**Nitrogen stress versus nutrient-replete growth in the haptophyte Prymnesium polylepis: targeted negative-mode metabolites**

Prymnesium (Chrysochromulina) polylepis was grown in nutrient-replete L1 medium or with nitrate lowered to 5 µM. Stressed cultures were harvested once growth had slowed relative to replete controls. Intracellular metabolites were quantified per cell by targeted LC-MS/MS in negative mode.

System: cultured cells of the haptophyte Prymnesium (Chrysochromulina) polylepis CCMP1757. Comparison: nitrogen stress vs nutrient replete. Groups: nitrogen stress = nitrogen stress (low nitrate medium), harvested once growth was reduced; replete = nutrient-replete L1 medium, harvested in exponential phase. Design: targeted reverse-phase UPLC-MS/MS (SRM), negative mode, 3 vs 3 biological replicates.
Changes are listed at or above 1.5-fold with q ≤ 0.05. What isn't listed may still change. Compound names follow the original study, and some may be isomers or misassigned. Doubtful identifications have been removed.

Of 26 compounds tested, 9 were higher and none lower in “nitrogen stress” than in “replete”.

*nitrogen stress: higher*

| Name | Fold | Replicates agreeing |
| --- | --- | --- |
| Xanthosine | 4.6x | 3/3 |
| Fructose 1,6-bisphosphate | 4.6x | 3/3 |
| Erythrose 4-phosphate | 4.3x | 3/3 |
| Xanthine | 3.3x | 3/3 |
| Aspartic acid | 3.3x | 3/3 |
| Ribose 5-phosphate | 3x | 3/3 |
| 2,3-Dihydroxypropane-1-sulfonic acid | 2.5x | 3/3 |
| Uridine | 2.2x | 3/3 |
| Adenine | 1.9x | 3/3 |

Sugar phosphates rose under nitrogen stress: fructose 1,6-bisphosphate, erythrose 4-phosphate and ribose 5-phosphate. Purine-related compounds such as xanthosine, xanthine and adenine rose as well. Values are per cell, so slower-growing stressed cells that differ in size could shift many compounds in the same direction.